# Metabolites detected in leaves of soybean cultivar Suinong14

Leaves of the soybean cultivar Suinong14 were collected at 85 days of development. They were profiled by untargeted liquid chromatography–mass spectrometry in positive ion mode. Suinong14 is the recurrent parent of a substitution line population made with wild soybean.

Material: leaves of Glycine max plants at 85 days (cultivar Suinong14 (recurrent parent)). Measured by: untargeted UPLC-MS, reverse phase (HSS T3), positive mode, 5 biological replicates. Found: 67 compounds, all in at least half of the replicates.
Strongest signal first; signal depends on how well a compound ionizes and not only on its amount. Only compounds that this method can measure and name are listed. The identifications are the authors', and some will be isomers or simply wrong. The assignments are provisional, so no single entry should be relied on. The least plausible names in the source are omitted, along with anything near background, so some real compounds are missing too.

| Rank | Molecule |
| --- | --- |
| 1 | Soyasaponin I |
| 2 | Soyasaponin III |
| 3 | Astragalin |
| 4 | Thr-Leu |
| 5 | Jasmonic acid |
| 6 | Ile-Leu |
| 7 | Leu-Pro |
| 8 | Ile-Gln |
| 9 | Lys-Leu |
| 10 | Guanine |
| 11 | Proline |
| 12 | Glu-Leu |
| 13 | Valine |
| 14 | Alanine |
| 15 | Ile-Val |
| 16 | Ile-Thr |
| 17 | Riboflavin |
| 18 | Ala-Val |
| 19 | Leu-Ser |
| 20 | N-Acetylglutamic acid |
| 21 | 7-Methylguanine |
| 22 | Pantothenic acid |
| 23 | Ile-Phe |
| 24 | Gly-Leu |
| 25 | 9-HODE |
| 26 | Thr-Phe |
| 27 | Ile-Arg |
| 28 | Ser-Phe |
| 29 | Ala-Ile |
| 30 | Leu-Lys |
| 31 | Ile-Ile |
| 32 | Leu-Ile |
| 33 | His-Leu |
| 34 | Lysine |
| 35 | Ser-Leu |
| 36 | Ala-Leu |
| 37 | Glu-Phe |
| 38 | Lys-Phe |
| 39 | Thymidine |
| 40 | Naringenin |
| 41 | Gln-Ile |
| 42 | Formononetin 7-O-glucoside-6''-O-malonate |
| 43 | Pyridoxal |
| 44 | Threonine |
| 45 | 5'-Methylthioadenosine |
| 46 | 1-Methyladenosine |
| 47 | Glutamic acid |
| 48 | Ala-Ala |
| 49 | Gly-Thr |
| 50 | Deoxycytidine |
| 51 | 2-Aminoadipic acid |
| 52 | Ser-Lys |
| 53 | Ala-Tyr |
| 54 | Aspartic acid |
| 55 | Glu-Met |
| 56 | Cadaverine |
| 57 | Gln-Leu |
| 58 | Nicotinamide |
| 59 | CMP |
| 60 | Arg-Ser |
| 61 | Phosphate |
| 62 | Lys-Glu |
| 63 | His-Val |
| 64 | Aconitic acid |
| 65 | Lys-Asp |
| 66 | Vanillic acid |
| 67 | Gln-Lys |

The group B soyasaponins I and III and the kaempferol glucoside astragalin give the strongest signals, alongside jasmonic acid, free amino acids and many dipeptides. Signal depends on how well each compound ionizes, so ranks are not amounts. Isomeric dipeptides such as Ile-Leu and Leu-Ile cannot be told apart reliably by this kind of annotation.